# Dopamine 4-sulfate

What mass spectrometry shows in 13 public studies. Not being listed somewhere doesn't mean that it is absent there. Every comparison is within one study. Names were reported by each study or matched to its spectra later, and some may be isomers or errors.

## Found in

* blood serum (Homo sapiens); 5 studies
* blood plasma (Homo sapiens); 5 studies
* urine (Homo sapiens); 4 studies

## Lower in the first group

* ultra-processed diet vs unprocessed diet (2 weeks each, crossover), in urine (spot and 24-h) of adults in an inpatient feeding trial: 2.2-fold (n=20)